Polar metabolites detected in shoots of Lotus japonicus MG-20 grown without added salt

MG-20 (Miyakojima) is the second widely used accession of the model legume Lotus japonicus, besides Gifu. Shoots were extracted from young plants grown for 32 days, first on agar and then in soil, without added NaCl. The polar fraction was derivatized and analysed by GC–MS.

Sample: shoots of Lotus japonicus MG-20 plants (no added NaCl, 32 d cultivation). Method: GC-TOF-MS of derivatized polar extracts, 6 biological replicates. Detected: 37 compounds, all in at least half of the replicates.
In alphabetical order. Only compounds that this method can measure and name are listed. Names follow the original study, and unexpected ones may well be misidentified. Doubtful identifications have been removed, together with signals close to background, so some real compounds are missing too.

| Name | Detected in |
| --- | --- |
| 3-Cyanoalanine | 3/6 |
| 4-Hydroxybenzoic acid | 6/6 |
| 4-Hydroxybutyric acid | 3/6 |
| 4-Hydroxycinnamic acid | 6/6 |
| 4-O-Methyl-myo-inositol | 6/6 |
| Alanine | 6/6 |
| Aspartic acid | 4/6 |
| Azelaic acid | 6/6 |
| beta-Alanine | 6/6 |
| Citramalic acid | 6/6 |
| Dehydroascorbic acid | 6/6 |
| Erythritol | 6/6 |
| Ferulic acid | 5/6 |
| Fructose | 6/6 |
| Fumaric acid | 6/6 |
| Galactinol | 6/6 |
| Galactonic acid | 6/6 |
| Glucaric acid | 6/6 |
| Gluconolactone | 6/6 |
| Glucose | 6/6 |
| Glutamic acid | 6/6 |
| Glyceric acid | 6/6 |
| Glycerophosphoglycerol | 6/6 |
| Gulonic acid | 4/6 |
| Malonic acid | 6/6 |
| Maltose | 5/6 |
| Methyl glucoside | 6/6 |
| myo-Inositol | 6/6 |
| Orotic acid | 6/6 |
| Phosphate | 6/6 |
| Pinitol | 6/6 |
| Serine | 6/6 |
| Spermidine | 4/6 |
| Succinic acid | 6/6 |
| Sucrose | 6/6 |
| Threonine | 6/6 |
| Trehalose | 6/6 |

Aspartic acid appears here together with glutamic acid, the two central amino acids of nitrogen assimilation, and with alanine, serine and threonine. The polyamine spermidine and the cyclitols pinitol and 4-O-methyl-myo-inositol were also detected.